# Serum metabolites in critical versus asymptomatic COVID-19 (negative ion mode)

Serum was taken from adults with COVID-19 in Hubei, China, in early 2020, after excluding people with major comorbidities. Critically ill patients, defined by ARDS needing mechanical ventilation, shock or other organ failure needing ICU care, are compared with infected people without symptoms. Small molecules were profiled by untargeted reversed-phase LC-MS in negative ion mode.

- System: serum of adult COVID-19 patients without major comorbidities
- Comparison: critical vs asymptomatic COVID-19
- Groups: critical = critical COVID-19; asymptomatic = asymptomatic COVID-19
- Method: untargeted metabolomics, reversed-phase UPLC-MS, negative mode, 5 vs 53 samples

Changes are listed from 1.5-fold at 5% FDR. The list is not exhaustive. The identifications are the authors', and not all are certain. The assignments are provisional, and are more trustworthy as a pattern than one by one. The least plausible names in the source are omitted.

Of 87 compounds compared, 15 were higher and 18 lower in “critical” than in “asymptomatic”.

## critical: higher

| Metabolite | Fold change |
| --- | --- |
| 4-Pyridoxic acid | 5.2x |
| EPA | 4.6x |
| 4-Hydroxyphenylpyruvic acid | 3.8x |
| FA 20:1 | 3.2x |
| Phenylacetylglutamine | 3x |
| Linoleic acid | 2.7x |
| Oleic acid | 2.7x |
| Adrenic acid | 2.6x |
| 4-Acetamidobutanoic acid | 2.5x |
| Docosapentaenoic acid | 2.4x |
| Tiglylglycine | 2.2x |
| Capryloylglycine | 1.9x |
| N-Acetylphenylalanine | 1.8x |
| Docosahexaenoic acid | 1.7x |
| 2-Hydroxyglutaric acid | 1.5x |

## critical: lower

| Metabolite | Fold change |
| --- | --- |
| Aspartic acid | 8.9x |
| N-Acetylornithine | 7.2x |
| Azelaic acid | 4.7x |
| Oxalic acid | 3.4x |
| Taurine | 2.8x |
| Histidine | 2.5x |
| Uric acid | 2.4x |
| Xanthine | 2.3x |
| Dodecanedioic acid | 2x |
| Hypoxanthine | 2x |
| Uridine | 1.9x |
| Pyruvic acid | 1.8x |
| Tryptophan | 1.7x |
| Lactic acid | 1.7x |
| Glutamine | 1.6x |
| Indole-3-acetic acid | 1.6x |
| Glutamic acid | 1.5x |
| Ornithine | 1.5x |

Critically ill patients have more free fatty acids (EPA, oleic, linoleic, adrenic and docosapentaenoic acids) and the gut-microbial product phenylacetylglutamine. Aspartate, histidine, glutamine, tryptophan and taurine are lower. Intensive care brings different nutrition and medication, which can contribute alongside the disease itself.